Metabolites detected in blood plasma of ad libitum and calorie-restricted C57BL/6J mice

Blood plasma was taken from C57BL/6J mice fed either freely (ad libitum) or a calorie-restricted diet for 15 weeks. Food was given in the morning or at night and removed three hours later, and the mice were sampled 4 to 24 hours after food removal. Calorie-restricted mice eat their daily ration within about two hours and then fast for the rest of the day, so the timing of sampling affects what is found in their blood. Polar metabolites and lipids were surveyed by untargeted reverse-phase UHPLC-MS.

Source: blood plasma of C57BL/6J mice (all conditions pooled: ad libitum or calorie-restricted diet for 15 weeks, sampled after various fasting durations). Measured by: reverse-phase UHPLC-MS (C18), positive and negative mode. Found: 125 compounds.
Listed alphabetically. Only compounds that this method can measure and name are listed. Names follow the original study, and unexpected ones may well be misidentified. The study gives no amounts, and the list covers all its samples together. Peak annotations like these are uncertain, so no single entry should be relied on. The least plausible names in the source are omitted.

2-Hydroxyglutaric acid or Citramalic acid; 2-Oxoglutaramic acid; 2-Oxoglutaric acid; 2-Phosphoglyceric acid or 3-Phosphoglyceric acid; 4-Acetamidobutanoic acid; Adenylosuccinic acid; ADP; Alanine; Allantoic acid; Allantoin; alpha-Linolenic acid; AMP; Arabitol; Arachidonic acid; Ascorbic acid; Asparagine; Aspartic acid; Butyric acid; CAR 10:1; CAR 12:0; CAR 14:0; CAR 14:1; CAR 16:0; CAR 16:1; CAR 18:1; CAR 20:4; CAR 2:0; CAR 3:0; CAR 4:0.
CAR 4:0;OH; CAR 5:0;OH; CAR 6:0; CAR 8:0; CAR 8:1; Carnitine; Carnosine; Choline; Citric acid; Citrulline; Creatine; Creatinine; Cystathionine; Cysteic acid; Cysteine; Cysteine-glutathione disulfide; Cysteinesulfinic acid; Cystine; Cytidine; Cytidine 2',3'-cyclic phosphate; Cytosine; Dihomo-gamma-linolenic acid; Dihydrothymine; Dihydrouracil; Dimethylglycine; Docosahexaenoic acid; Docosapentaenoic acid; EPA; FA 16:1.
FA 18:1; Fructose 1,6-bisphosphate; gamma-Glu-Ala; gamma-Glu-Cys; gamma-Glu-Gln; gamma-Glutamyltaurine; Glucosamine; Glucose; Glucose 6-phosphate; Glutamic acid; Glutamine; Glutathione; Glutathione disulfide; Glycerol 3-phosphate; GMP; Guanidoacetic acid; Guanine; Histidine; Homocarnosine; Homocysteine; Hypotaurine; Hypoxanthine; Indole-3-acetic acid; Inosine; Kynurenine; Lactic acid; Lauric acid; Leucine or Isoleucine; Linoleic acid.
Lysine; Malic acid; Methionine; Methionine sulfoxide; Myristic acid; N-Acetylcitrulline; N-Acetylneuraminic acid; N-Acetylornithine; N-Glycolylneuraminic acid; Ornithine; Phenylalanine; Phosphate; Phosphocreatine; Phosphoenolpyruvic acid; Phosphoethanolamine; Proline; Pyroglutamic acid; Pyrophosphate; Pyruvic acid; Rhamnose; Ribose; Ribose 1-phosphate; Serine; Spermidine; Sphinganine 1-phosphate; Succinic acid; Taurine; Threonine; Thymine.
trans-4-Hydroxyproline; Tryptophan; Tyrosine; UMP; Uracil; Uric acid; Valeric acid; Valine; Xanthine.

The names span a long series of acylcarnitines, from acetylcarnitine to long-chain species, along with free fatty acids that include omega-3 and omega-6 polyunsaturated forms, which fits plasma carrying fuel between tissues during feeding and fasting. Purine breakdown products run from hypoxanthine and xanthine through uric acid to allantoin, the end product in rodents, which unlike humans oxidize urate. Phosphorylated intracellular intermediates such as ADP, fructose 1,6-bisphosphate and phosphocreatine may partly come from blood cells during collection.